CAR 22:4

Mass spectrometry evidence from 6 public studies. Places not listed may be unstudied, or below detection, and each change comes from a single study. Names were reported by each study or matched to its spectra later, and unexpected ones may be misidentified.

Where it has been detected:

• blood plasma (Homo sapiens) | 3 studies
• skeletal muscle (Mus musculus) | 1 study
• eye (Mus musculus) | 1 study
• heart (Sus scrofa) | 1 study

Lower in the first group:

• human EDTA blood plasma from adults in HLA-identical sibling stem cell transplant pairs | transplant recipients without GVHD (day 90) vs healthy sibling donors | 1.5× (n=30)
• blood plasma of adults | primary tolerant transplant recipients vs their healthy sibling donors | 1.7× (n=18)